== Fecal polar metabolites in human infants over the first year, by delivery mode and allergy outcome ==

Infants at increased risk of allergy, all exclusively breastfed for at least their first 16 weeks, gave stool samples before 16 weeks, at 6 months and at 12 months of age. They were grouped by vaginal or Caesarean birth and by whether they developed allergy in the first year, with feeding practices at later visits pooled. A targeted LC-MS assay in negative mode measured polar host and microbial metabolites.

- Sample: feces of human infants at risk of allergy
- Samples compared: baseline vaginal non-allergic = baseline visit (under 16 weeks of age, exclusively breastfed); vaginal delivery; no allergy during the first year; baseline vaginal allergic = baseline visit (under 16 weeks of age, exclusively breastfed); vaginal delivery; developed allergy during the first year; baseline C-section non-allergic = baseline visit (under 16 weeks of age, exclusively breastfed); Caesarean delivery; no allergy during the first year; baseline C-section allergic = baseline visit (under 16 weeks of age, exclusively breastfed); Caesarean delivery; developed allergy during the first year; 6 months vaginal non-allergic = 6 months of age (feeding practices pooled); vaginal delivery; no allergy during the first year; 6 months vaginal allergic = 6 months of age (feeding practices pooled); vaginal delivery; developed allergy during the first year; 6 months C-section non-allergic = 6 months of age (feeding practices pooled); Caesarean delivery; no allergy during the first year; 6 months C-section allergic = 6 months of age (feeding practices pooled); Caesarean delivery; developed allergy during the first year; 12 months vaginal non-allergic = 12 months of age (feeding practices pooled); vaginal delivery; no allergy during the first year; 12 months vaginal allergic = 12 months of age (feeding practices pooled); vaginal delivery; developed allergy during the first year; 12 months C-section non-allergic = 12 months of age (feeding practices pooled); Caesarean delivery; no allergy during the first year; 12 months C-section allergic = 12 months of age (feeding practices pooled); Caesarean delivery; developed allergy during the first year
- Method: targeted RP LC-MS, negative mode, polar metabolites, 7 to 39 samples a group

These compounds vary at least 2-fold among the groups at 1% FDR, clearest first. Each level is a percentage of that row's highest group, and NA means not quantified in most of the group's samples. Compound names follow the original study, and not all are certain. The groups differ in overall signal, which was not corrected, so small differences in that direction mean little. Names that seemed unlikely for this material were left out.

Metabolite	baseline vaginal non-allergic	baseline vaginal allergic	baseline C-section non-allergic	baseline C-section allergic	6 months vaginal non-allergic	6 months vaginal allergic	6 months C-section non-allergic	6 months C-section allergic	12 months vaginal non-allergic	12 months vaginal allergic	12 months C-section non-allergic	12 months C-section allergic
4-Hydroxybenzoic acid	4	5	6	3	16	15	10	5	77	100	44	74
Pregnenolone sulfate	74	100	80	95	25	24	17	22	5	4	7	6
Orotic acid	10	16	4	3	31	64	14	21	35	19	59	100
Malic acid	18	17	12	14	69	48	24	34	100	67	55	68
4-Hydroxyphenylacetic acid	4	7	7	43	14	13	17	6	100	91	41	34
Citrulline	16	13	14	17	22	33	10	8	100	51	71	43
2-Aminoadipic acid	27	25	12	15	49	44	18	45	54	65	54	100
3-Hydroxybutyric acid	21	14	20	18	72	100	76	77	31	7	40	31
Pseudouridine	22	12	16	20	45	26	15	33	57	47	53	100
Phenylacetylglutamine	43	22	43	42	44	100	74	48	21	4	12	94
4-Hydroxyphenyllactic acid	24	31	54	9	100	70	46	52	20	8	15	23
Saccharopine	13	17	24	10	38	28	38	31	63	92	100	69
Phenyllactic acid	33	24	31	17	92	66	29	46	86	49	100	45
Deoxyuridine	23	31	24	27	64	73	21	43	81	65	32	100
Citric acid	100	59	49	6	66	53	39	46	19	12	32	53
Pyridoxal	38	43	32	18	50	69	39	21	87	96	100	63
Thymidine	23	25	17	20	55	58	24	32	49	56	27	100
Pyruvic acid	62	18	26	32	97	100	47	43	21	16	26	19
Indolelactic acid	18	19	51	8	100	49	46	55	40	12	26	24
Pantothenic acid	21	27	16	19	38	34	12	32	68	72	100	60
2-Hydroxybutyric acid	27	17	36	23	77	100	40	87	37	21	20	48
Glycine	65	53	46	45	100	83	74	31	83	73	97	94
Gluconic acid	34	19	14	22	61	43	41	39	71	55	100	88
Vanillactic acid	32	28	64	30	87	71	97	37	90	46	69	100
Deoxyinosine	26	30	22	18	52	86	21	33	73	56	65	100
2-Oxoglutaric acid	19	25	19	11	37	22	19	100	33	24	23	28
Isethionic acid	28	32	44	41	52	65	56	71	65	100	83	57
Xylitol	63	47	33	34	87	100	80	55	23	24	29	75
Serine	58	72	44	43	85	63	45	43	93	89	86	100
Taurine	38	20	69	26	87	81	100	48	75	46	91	43
Sorbitol	90	100	29	26	82	90	70	50	33	33	25	17

Pregnenolone sulfate, a steroid sulfate, is highest in early infancy and falls steadily with age. Microbial phenolic compounds such as 4-hydroxybenzoic and 4-hydroxyphenylacetic acid rise towards 12 months. Levels vary widely between infants and several groups are small, so peaks in single subgroups should be read with care.